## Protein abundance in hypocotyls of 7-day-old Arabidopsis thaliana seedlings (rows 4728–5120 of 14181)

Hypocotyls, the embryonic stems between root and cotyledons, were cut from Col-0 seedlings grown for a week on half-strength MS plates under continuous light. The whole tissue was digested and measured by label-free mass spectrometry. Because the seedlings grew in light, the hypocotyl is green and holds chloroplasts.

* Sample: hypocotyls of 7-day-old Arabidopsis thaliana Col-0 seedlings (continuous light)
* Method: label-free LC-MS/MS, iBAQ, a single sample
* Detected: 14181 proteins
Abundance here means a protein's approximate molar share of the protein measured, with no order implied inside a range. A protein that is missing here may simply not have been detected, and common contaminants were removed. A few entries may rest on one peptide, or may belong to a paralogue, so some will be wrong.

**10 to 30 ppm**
* 4CLL9 4-coumarate--CoA ligase-like 9
* AAAS Aladin
* AAC3 ADP,ATP carrier protein 3, mitochondrial
* ABCB2 ABC transporter B family member 2
* ABCG32 ABC transporter G family member 32
* ABCI21 ABC transporter I family member 21
* ACA1 Calcium-transporting ATPase 1
* ACA10 Calcium-transporting ATPase 10, plasma membrane-type
* ACD11 Accelerated cell death 11
* ACER Alkaline ceramidase
* ADF4 Actin-depolymerizing factor 4
* ADT1 Arogenate dehydratase/prephenate dehydratase 1, chloroplastic
* AERO2 Endoplasmic reticulum oxidoreductin-2
* AGD14 Probable ADP-ribosylation factor GTPase-activating protein AGD14
* AGM2 Arabinogalactan O-methyltransferase 2
* AGO2 Protein argonaute 2
* AHL10 AT-hook motif nuclear-localized protein 10
* AHL27 AT-hook motif nuclear-localized protein 27
* AO1 Primary amine oxidase 1
* AOC3 Allene oxide cyclase 3, chloroplastic
* AP3BA AP3-complex subunit beta-A
* APT2 Adenine phosphoribosyltransferase 2
* ARID6 AT-rich interactive domain-containing protein 6
* ARO2
* ASIL1 Trihelix transcription factor ASIL1
* At1g02700 (thale cress) hypothetical protein
* At1g02870 Nucleolar protein 16
* At1g07470 Uncharacterized protein
* At1g08220 AT1G08220-like protein
* At1g09920 TRAF-type domain-containing protein
* At1g11090 (thale cress) hypothetical protein
* At1g12064 Transmembrane protein
* At1g13730 At1g13730
* At1g13830 Carbohydrate-binding X8 domain superfamily protein
* At1g14430 Glyoxal oxidase-related protein
* At1g14890 Plant invertase/pectin methylesterase inhibitor superfamily protein
* At1g15200 Pinin/SDK/MemA protein domain-containing protein
* At1g16740 50S ribosomal protein L20
* At1g19430 Probable methyltransferase PMT28
* At1g20970 Calponin-like domain protein
* At1g22630 Uncharacterized protein
* At1g25375 Metallo-hydrolase/oxidoreductase superfamily protein
* At1g28140 F3H9.20 protein
* At1g28400 F3M18.16
* At1g28540 (thale cress) hypothetical protein
* At1g28570 GDSL esterase/lipase At1g28570
* At1g30070 Calcyclin-binding protein
* At1g43860 At1g43860
* At1g44920 T12C22.21 protein
* At1g47640 BOS complex subunit TMEM147
* AT1G48550
* At1g48660 Auxin-responsive GH3 family protein
* AT1G51805
* At1g53400 AT1G53400 protein
* At1g53440 Probable LRR receptor-like serine/threonine-protein kinase At1g53440
* At1g53645 Uncharacterized protein At1g53645
* At1g56145 non-specific serine/threonine protein kinase
* At1g61670 Lung seven transmembrane receptor family protein
* At1g64500 F1N19.7
* At1g65220 W2 domain-containing protein
* At1g71750 Hypoxanthine phosphoribosyltransferase
* At1g71790 F-actin-capping protein subunit beta
* At1g72020 TonB-dependent heme receptor A
* At1g77480 Aspartic proteinase Asp1
* At2g01220 Uncharacterized protein At2g01220
* At2g01410 NHL domain-containing protein
* At2g02570 Nucleic acid binding/RNA binding protein
* At2g04650 Uncharacterized protein
* At2g05310 Transmembrane protein
* At2g18910 Hydroxyproline-rich glycoprotein family protein
* At2g19385 At2g19385
* At2g20060 Large ribosomal subunit protein uL4m
* At2g20390 Cytochrome oxidase complex assembly protein
* At2g27000 CYP705A8
* At2g28430 At2g28430/T1B3.5
* At2g28680 Cupin type-1 domain-containing protein
* At2g30720 Uncharacterized protein At2g30720
* At2g32170 Uncharacterized protein At2g32170
* At2g35900 Mal d 1-associated protein
* At2g35920 DExH-box ATP-dependent RNA helicase DExH1
* At2g37230 Large ribosomal subunit protein mL102 (rPPR5)
* At2g37240 Thioredoxin-like protein AAED1, chloroplastic
* At2g37470 Histone H2B.4
* At2g38000 Chaperone protein dnaJ-like protein
* At2g39750 Probable methyltransferase PMT11
* At2g40980 At2g40980
* At2g41600 Mitochondrial glycoprotein family protein
* AT2G43150
* At2g44360 Ecotropic viral integration site protein
* At2g44870 Expressed protein
* At2g45330 2'-phosphotransferase
* AT2G45730
* At3g01560 Proline-rich receptor-like kinase, putative (DUF1421)
* At3g01800 Ribosome-recycling factor, chloroplastic
* At3g04480 Diphthine--ammonia ligase
* At3g05100 Methyltransferase type 12 domain-containing protein
* At3g05625 At3g05625
* At3g05760 AT3g05760/F10A16_5
* At3g07568 (thale cress) hypothetical protein
* At3g07660 Flocculation protein (DUF1296)
* At3g09800 Coatomer subunit zeta-2
* At3g10250 Histidine-tRNA ligase
* AT3G11450
* At3g15110 At3g15110
* At3g15290 (thale cress) hypothetical protein
* At3g16230 AT3G16230 protein
* At3g17900 AT3g17900/MEB5_12
* At3g18050 (thale cress) hypothetical protein
* At3g18270 Dipeptide epimerase
* At3g20800 Cell differentiation protein RCD1 homolog
* At3g20920 Translocation protein SEC62
* At3g22860 Eukaryotic translation initiation factor 3 subunit C
* At3g25680 SLH domain protein
* At3g33530 Transducin family protein / WD-40 repeat family protein
* At3g44150 Expp1 protein
* At3g46100 Histidine--tRNA ligase, chloroplastic/mitochondrial
* At3g50300 HXXXD-type acyl-transferase family protein
* At3g51130 PHAF1 protein At3g51130
* At3g52760 Protein YIP
* At3g53390 Transducin/WD40 repeat-like superfamily protein
* At3g59040 Pentatricopeptide repeat-containing protein At3g59040
* AT3G61980
* At3g62810 (thale cress) hypothetical protein
* AT4G02720
* At4g08310 AT4G08310 protein
* At4g09340 Uncharacterized protein AT4g09340
* At4g09520 Uncharacterized protein AT4g09520
* At4g10000 Thioredoxin family protein
* At4g11060 Single-stranded DNA-binding protein, mitochondrial
* At4g13550 Uncharacterized protein At4g13550
* AT4G15020
* At4g18070 AT4G18070 protein
* At4g18905 Transducin/WD40 repeat-like superfamily protein
* At4g18970 GDSL esterase/lipase At4g18970
* At4g22360 SWIB complex BAF60b domain-containing protein
* At4g22490 RCc3-like protein
* At4g23760 CHCH domain-containing protein
* At4g24340 At4g24340
* At4g27020 AT4g27020/F10M23_360
* At4g27120 DDRGK domain-containing protein 1
* At4g27270 Probable NAD(P)H dehydrogenase (quinone) FQR1-like 1
* At4g27720 Molybdate-anion transporter
* At4g28100 Uncharacterized GPI-anchored protein At4g28100
* At4g28450 DDB1- and CUL4-associated factor 13
* At4g33480 At4g33480
* At4g33740 Myb-like protein X
* At4g34480 Glucan endo-1,3-beta-glucosidase 7
* At4g35905 Protein preY, mitochondrial
* At4g36680 Small ribosomal subunit protein mL103 (rPPR7)
* AT4G39040
* At5g01670 At5g01670
* At5g02280 Trafficking protein particle complex subunit
* At5g03370 acylphosphatase
* At5g05710 PH domain-containing protein
* At5g07360 Amidase family protein
* At5g09390 OCRE domain-containing protein
* At5g09880 Splicing factor-like protein
* At5g11500 NFACT RNA-binding domain-containing protein
* At5g11730 At5g11730
* At5g12240 Uncharacterized protein
* At5g14430 Probable methyltransferase PMT9
* At5g15810 tRNA (guanine(26)-N(2))-dimethyltransferase 1
* At5g16120 Serine aminopeptidase S33 domain-containing protein
* At5g16150 Plastidic glucose transporter 4
* AT5G17440
* At5g18500 Probable receptor-like protein kinase At5g18500
* At5g19150 ATP-dependent (S)-NAD(P)H-hydrate dehydratase
* At5g19240 Uncharacterized GPI-anchored protein At5g19240
* At5g22020 At5g22020
* At5g23390 AT5g23390/T32G24_2
* AT5G23760
* At5g24940 Probable protein phosphatase 2C 71
* At5g25070 Neurofilament light protein
* At5g27990 Pre-rRNA-processing protein TSR2
* AT5G42150
* At5g42250 Alcohol dehydrogenase-like 7
* AT5G42760
* AT5G43100
* AT5G45500
* At5g45510 Probable disease resistance protein At5g45510
* At5g46580 Pentatricopeptide repeat-containing protein At5g46580, chloroplastic
* At5g53330 (thale cress) hypothetical protein
* At5g56900 Zinc finger CCCH domain-containing protein 64
* At5g57170 L-dopachrome isomerase
* AT5G59840
* At5g62840 Phosphoglycerate mutase family protein
* AT5G64420
* ATE1
* ATG16 Autophagy-related protein 16
* ATG7 Ubiquitin-like modifier-activating enzyme atg7
* ATRPAC42
* AXL1 NEDD8-activating enzyme E1 regulatory subunit AXL
* B'DELTA Serine/threonine protein phosphatase 2A 55 kDa regulatory subunit B' delta isoform
* B3GALT12 Probable beta-1,3-galactosyltransferase 12
* BAG1 BAG family molecular chaperone regulator 8, chloroplastic
* BIG2 Brefeldin A-inhibited guanine nucleotide-exchange protein 2
* BRCC36A
* BT1 Adenine nucleotide transporter BT1, chloroplastic/mitochondrial
* CABIN1 Calcineurin-binding protein 1
* CCS Copper chaperone for superoxide dismutase, chloroplastic/cytosolic
* CHR11 ISWI chromatin-remodeling complex ATPase CHR11
* CINV2 Alkaline/neutral invertase CINV2
* CIP7 COP1-interacting protein 7
* CIPK23 CBL-interacting serine/threonine-protein kinase 23
* CKL11 Casein kinase 1-like protein 11
* CKL3 Casein kinase 1-like protein 3
* CLPD Chaperone protein ClpD, chloroplastic
* CLPS3 Protein CLP1 homolog
* COBL7 COBRA-like protein 7
* COG1 Conserved oligomeric Golgi complex subunit 1
* COG2 Conserved oligomeric Golgi complex subunit 2
* COG6 Conserved oligomeric Golgi complex subunit 6
* COG8 Conserved oligomeric Golgi complex subunit 8
* COX17-2 Cytochrome c oxidase copper chaperone 2
* CTN Splicing factor Cactin
* CTPA1 Carboxyl-terminal-processing peptidase 1, chloroplastic
* CUL3A Cullin-3A
* CYP21-2 Peptidyl-prolyl cis-trans isomerase CYP21-2
* CYP59 Peptidyl-prolyl cis-trans isomerase CYP59
* CYP65 Peptidyl-prolyl cis-trans isomerase CYP65
* CYP71A19 Cytochrome P450 71A19
* CYP71B12 Cytochrome P450 71B12
* CYP71B34 Cytochrome P450 71B34
* DAPB3 Dihydrodipicolinate reductase-like protein CRR1, chloroplastic
* DDL FHA domain-containing protein DDL
* DELTA-ADR AP-3 complex subunit delta
* DGK3 Diacylglycerol kinase 3
* DGS1 Protein DGS1, mitochondrial
* DHS Deoxyhypusine synthase
* EBP2 Probable rRNA-processing protein EBP2 homolog
* ECA4 Calcium-transporting ATPase 4, endoplasmic reticulum-type
* ELD1 Glycosyltransferase-like KOBITO 1
* ELF9
* ELP1 Elongator complex protein 1
* emb1129
* EML3 Protein EMSY-LIKE 3
* ERD3 Probable methyltransferase PMT21
* ERD6 Sugar transporter ERD6
* EXA1 Protein ESSENTIAL FOR POTEXVIRUS ACCUMULATION 1
* F3H Naringenin,2-oxoglutarate 3-dioxygenase
* FEY Dehydrogenase/reductase SDR family member FEY
* FHA2 FHA domain-containing protein FHA2
* FLA16 Fasciclin-like arabinogalactan protein 16
* FLZ6 FCS-Like Zinc finger 6
* FMOGS-OX2 Flavin-containing monooxygenase FMO GS-OX2
* FSD3 Superoxide dismutase [Fe] 3, chloroplastic
* FTSH9 ATP-dependent zinc metalloprotease FTSH 9, chloroplastic
* FTSHI1 Probable inactive ATP-dependent zinc metalloprotease FTSHI 1, chloroplastic
* FTSHI2 Probable inactive ATP-dependent zinc metalloprotease FTSHI 2, chloroplastic
* GAUT11 Hexosyltransferase GAUT11
* GAUT4 Probable galacturonosyltransferase 4
* GCS1 Mannosyl-oligosaccharide glucosidase GCS1
* GINT1 Glucosamine inositolphosphorylceramide transferase 1
* GLN1-5 Glutamine synthetase cytosolic isozyme 1-5
* GPX7 Putative glutathione peroxidase 7, chloroplastic
* GSTF7 Glutathione S-transferase F7
* GXM3 Glucuronoxylan 4-O-methyltransferase 3
* HDA15 Histone deacetylase 15
* HISN3 1-(5-phosphoribosyl)-5-[(5-phosphoribosylamino)methylideneamino] imidazole-4-carboxamide isomerase HISN3, chloroplastic
* HMGA HMG-Y-related protein A
* HSL1 Receptor-like protein kinase HSL1
* HSP90-4 Heat shock protein 90-4
* ILR1 IAA-amino acid hydrolase ILR1
* IPK Isopentenyl phosphate kinase
* IQM1 IQ domain-containing protein IQM1
* KAKU4 Protein KAKU4
* KPHMT1 3-methyl-2-oxobutanoate hydroxymethyltransferase 1, mitochondrial
* KPHMT2 3-methyl-2-oxobutanoate hydroxymethyltransferase 2, mitochondrial
* KUA1 Transcription factor KUA1
* LARP6A La-related protein 6A
* LHCA6 Photosystem I chlorophyll a/b-binding protein 6, chloroplastic
* LLG1 GPI-anchored protein LLG1
* LPA1 Protein LOW PSII ACCUMULATION 1, chloroplastic
* LSH3 Protein LIGHT-DEPENDENT SHORT HYPOCOTYLS 3
* LST8-1 Target of rapamycin complex subunit LST8-1
* LWD1 WD repeat-containing protein LWD1
* MAG5 Protein transport protein SEC16A homolog
* MCM4 DNA replication licensing factor MCM4
* MCTP6 Multiple C2 domain and transmembrane region protein 6
* MES1 Methylesterase 1
* MGD1 Monogalactosyldiacylglycerol synthase 1, chloroplastic
* MKK1 Mitogen-activated protein kinase kinase 1
* MLO1 MLO-like protein 1
* MNS3 Mannosyl-oligosaccharide 1,2-alpha-mannosidase MNS3
* MOS14 Transportin MOS14
* MOS4 Pre-mRNA-splicing factor SPF27 homolog
* MPK16 Mitogen-activated protein kinase 16
* MS3 5-methyltetrahydropteroyltriglutamate--homocysteine methyltransferase 3, chloroplastic
* MSI3 WD-40 repeat-containing protein MSI3
* MSRA1 Peptide methionine sulfoxide reductase A1
* NAA25 N-terminal acetyltransferase B complex auxiliary subunit NAA25
* NAT3 Nucleobase-ascorbate transporter 3
* NDB2 External alternative NAD(P)H-ubiquinone oxidoreductase B2, mitochondrial
* NHL2 NDR1/HIN1-like protein 2
* NIFU2 NifU-like protein 2, chloroplastic
* NIP1-1 Aquaporin NIP1-1
* NRAMP4 Metal transporter Nramp4
* NRPB7 DNA-directed RNA polymerase II subunit 7
* NRPB8A DNA-directed RNA polymerases II and V subunit 8A
* NSRA Nuclear speckle RNA-binding protein A
* NUDT16 Nudix hydrolase 16, mitochondrial
* NUDT26 Nudix hydrolase 26, chloroplastic
* NUP205 Nuclear pore complex protein NUP205
* NUP85 Nuclear pore complex protein NUP85
* OSCA1 Hyperosmolality-gated Ca2+ permeable channel 1.1
* OSCA1.2 Hyperosmolality-gated Ca2+ permeable channel 1.2
* PAE8 Pectin acetylesterase 8
* PAM68 Protein PAM68, chloroplastic
* PAP15 Purple acid phosphatase 15
* PAP18 Purple acid phosphatase 18
* PBL11 Probable serine/threonine-protein kinase PBL11
* PEX11A Peroxisomal membrane protein 11A
* PFD3 Prefoldin subunit 3
* PFK2 ATP-dependent 6-phosphofructokinase 2
* PFK4 ATP-dependent 6-phosphofructokinase 4, chloroplastic
* PHB4 Prohibitin-4, mitochondrial
* PLC3 Phosphoinositide phospholipase C 3
* PLDALPHA2 Phospholipase D alpha 2
* PLP3B Thioredoxin domain-containing protein PLP3B
* PMEI6 Pectinesterase inhibitor 6
* PMEI9 Pectinesterase inhibitor 9
* PSA2 Protein PHOTOSYSTEM I ASSEMBLY 2, chloroplastic
* PTAC14 Protein PLASTID TRANSCRIPTIONALLY ACTIVE 14
* PUB4 U-box domain-containing protein 4
* PYRR Riboflavin biosynthesis protein PYRR, chloroplastic
* RABA1F Ras-related protein RABA1f
* RABA5A Ras-related protein RABA5a
* RALFL34 Protein RALF-like 34
* REP Rab escort protein 1
* RER1B Protein RER1B
* RFC1 Replication factor C subunit 1
* RFS2 Probable galactinol--sucrose galactosyltransferase 2
* RGTB1 Geranylgeranyl transferase type-2 subunit beta 1
* RH12 DEAD-box ATP-dependent RNA helicase 12
* RH24 DEAD-box ATP-dependent RNA helicase 24
* RH39 DEAD-box ATP-dependent RNA helicase 39
* RH40 DEAD-box ATP-dependent RNA helicase 40
* RH50 DEAD-box ATP-dependent RNA helicase 50
* RIC7
* RLP29 Receptor like protein 29
* RNS2 Ribonuclease 2
* ROSY1 MD-2-related lipid-recognition protein ROSY1
* RPI2 Probable ribose-5-phosphate isomerase 2
* RPL2-N Large ribosomal subunit protein uL2mz, N-terminal part
* RPL35AC Large ribosomal subunit protein eL33y
* RPN2B 26S proteasome non-ATPase regulatory subunit 1 homolog B
* RPN3B 26S proteasome non-ATPase regulatory subunit 3 homolog B
* RPS17D Small ribosomal subunit protein eS17w
* RPS2D Small ribosomal subunit protein uS5w
* RRP5 rRNA biogenesis protein RRP5
* RZ1C Glycine-rich RNA-binding protein RZ1C
* SAC8 Phosphoinositide phosphatase SAC8
* SCD2 Coiled-coil domain-containing protein SCD2
* SCL5 Scarecrow-like protein 5
* SEC3A Exocyst complex component SEC3A
* SLP2 Shewanella-like protein phosphatase 2
* SMC1 Structural maintenance of chromosomes protein 1
* SPS2 Probable sucrose-phosphate synthase 2
* SR30 Serine/arginine-rich splicing factor SR30
* SRF7 Protein STRUBBELIG-RECEPTOR FAMILY 7
* SRF8 Protein STRUBBELIG-RECEPTOR FAMILY 8
* STR10 Rhodanese-like domain-containing protein 10
* SUB1
* SUN2 SUN domain-containing protein 2
* SURF1 Surfeit locus protein 1
* TATC Sec-independent protein translocase protein TATC, chloroplastic
* TCP7 Transcription factor TCP7
* TET3 Tetraspanin-3
* THO6 THO complex subunit 6
* TIC20-II Protein TIC 20-II, chloroplastic
* TMK4 Receptor-like kinase TMK4
* TMN2 Transmembrane 9 superfamily member 2
* TMN4 Transmembrane 9 superfamily member 4
* TOPP8 Serine/threonine-protein phosphatase PP1 isozyme 8
* TOR1 Microtubule-associated protein TORTIFOLIA1
* TPS6 Alpha,alpha-trehalose-phosphate synthase [UDP-forming] 6
* TRN2 Protein TORNADO 2
* UGD1 UDP-glucose 6-dehydrogenase 1
* UGT72E1 UDP-glycosyltransferase 72E1
* UGT73B3 UDP-glycosyltransferase 73B3
* UGT84A4 UDP-glycosyltransferase 84A4
* UGT89B1 Flavonol 3-O-glucosyltransferase UGT89B1
* UMK2 Probable UMP-CMP kinase 2
* UXS5 UDP-glucuronic acid decarboxylase 5
* VIII-1 Myosin-1
* VIP2 Inositol hexakisphosphate and diphosphoinositol-pentakisphosphate kinase VIP2
* VIP6 Protein CTR9 homolog
* VPS35A Vacuolar protein sorting-associated protein 35A
* VPS9A Vacuolar protein sorting-associated protein 9A
* VTI11 Vesicle transport v-SNARE 11
* WAT1 Protein WALLS ARE THIN 1
* XTH8 Probable xyloglucan endotransglucosylase/hydrolase protein 8
* ZFWD2 Zinc finger CCCH domain-containing protein 63